== Metabolites detected in gill tissue of the ark shell Scapharca subcrenata (negative-mode LC-MS) ==

Gills were sampled from wild and heat-selected ark shells (Scapharca subcrenata), a marine bivalve. Sampling covered animals kept at 18 °C and animals held for 24 or 96 hours after seawater was warmed to 32 °C. The heat-selected line came from survivors of repeated high-temperature challenges. This page lists the compounds identified across all these samples together by reverse-phase liquid chromatography with negative-mode mass spectrometry.

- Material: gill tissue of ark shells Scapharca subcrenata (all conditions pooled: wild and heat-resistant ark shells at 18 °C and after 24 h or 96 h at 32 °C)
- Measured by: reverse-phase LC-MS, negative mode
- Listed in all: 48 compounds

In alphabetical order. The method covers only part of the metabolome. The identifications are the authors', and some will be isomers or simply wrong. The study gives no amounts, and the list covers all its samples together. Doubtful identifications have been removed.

- 11Z,14Z-Eicosadienoic acid
- 2-Aminoadipic acid
- 2-Oxoadipic acid
- 2-Oxoglutaric acid
- 3-Methyl-2-oxovaleric acid
- Adenine
- Adenosine
- Alanine
- AMP
- Arachidonic acid
- Arginine
- Aspartic acid
- Citric acid
- Dihomo-gamma-linolenic acid
- Docosahexaenoic acid
- EPA
- FA 20:1
- FA 22:4
- GABA
- Glucose 6-phosphate
- Glutamic acid
- Glycerophosphoglycerol
- Guanosine
- Histidine
- Hypotaurine
- Hypoxanthine
- IMP
- Inosine
- Lysine
- Malic acid
- Methionine
- Octopine
- Palmitoleic acid
- Pantothenic acid
- Phenylalanine
- Pyruvic acid
- Succinic acid
- Taurine
- Tauropine
- Threonine
- Thymidine
- Tryptophan
- Tyrosine
- UDP-N-acetylglucosamine
- Uracil
- Uric acid
- Uridine
- Xanthine

Octopine and tauropine appear alongside pyruvate, succinate and malate. Opines like these are end products of anaerobic glycolysis in marine invertebrates. Taurine and hypotaurine, common osmolytes in marine bivalves, are also present, as are long-chain polyunsaturated fatty acids such as EPA, DHA and arachidonic acid.